## Metabolite differences between plasma and whole blood in fasting human volunteers

Venous blood from four adult volunteers was drawn at 9:00 after an overnight fast. One portion was quenched directly in cold methanol as whole blood. Another was centrifuged gently at room temperature to separate plasma from red cells before quenching. Polar metabolites were measured by hydrophilic-interaction LC-MS in positive ion mode. Because whole blood includes erythrocytes, comparing it with plasma shows which compounds reside mainly inside red cells.

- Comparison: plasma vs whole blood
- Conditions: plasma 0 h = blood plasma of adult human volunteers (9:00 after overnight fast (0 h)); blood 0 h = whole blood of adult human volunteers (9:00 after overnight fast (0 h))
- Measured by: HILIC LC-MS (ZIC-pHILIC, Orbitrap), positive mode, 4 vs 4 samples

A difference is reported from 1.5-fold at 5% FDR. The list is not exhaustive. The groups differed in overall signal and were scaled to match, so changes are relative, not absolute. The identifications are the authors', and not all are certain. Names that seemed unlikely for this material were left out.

Of 68 compounds tested, 4 were higher and 22 lower in “plasma 0 h” than in “blood 0 h”.

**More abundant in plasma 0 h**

| name | fold change | replicates agreeing |
| --- | --- | --- |
| Adenosine | 15x | 4/4 |
| N-Acetylarginine | 2.4x | 4/4 |
| N-Acetylcarnosine | 1.9x | 4/4 |
| Dimethyllysine | 1.5x | 4/4 |

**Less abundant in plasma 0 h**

| molecule | fold change | replicates agreeing |
| --- | --- | --- |
| NADP+ | 1000x | 2/2 |
| Glutathione disulfide | 850x | 4/4 |
| Ophthalmic acid | 75x | 4/4 |
| IMP | 60x | 4/4 |
| S-Methylergothioneine | 50x | 4/4 |
| GTP | 41x | 4/4 |
| ATP | 41x | 4/4 |
| Ergothioneine | 39x | 4/4 |
| NAD+ | 39x | 4/4 |
| ADP | 25x | 4/4 |
| N-Acetylglucosamine | 16x | 4/4 |
| S-Adenosylmethionine | 15x | 4/4 |
| GDP-glucose | 14x | 4/4 |
| Nicotinamide | 13x | 4/4 |
| AMP | 12x | 4/4 |
| Hercynine | 8.2x | 4/4 |
| Carnosine | 5.3x | 3/3 |
| CAR 3:0 | 3.1x | 4/4 |
| Creatine | 3x | 4/4 |
| 3-Carboxypropyl trimethylammonium | 2.8x | 4/4 |
| Trimethyllysine | 2.3x | 4/4 |
| CTP | 1.7x | 4/4 |

The compounds lower in plasma are typical red-cell contents: NADP+, NAD+, glutathione disulfide, ophthalmic acid, purine and pyrimidine nucleotides, S-adenosylmethionine, and ergothioneine with its relatives hercynine and S-methylergothioneine. Adenosine, N-acetylarginine and N-acetylcarnosine are higher in plasma. Both sides come from the same four people, and plasma adenosine may partly reflect changes during the room-temperature separation.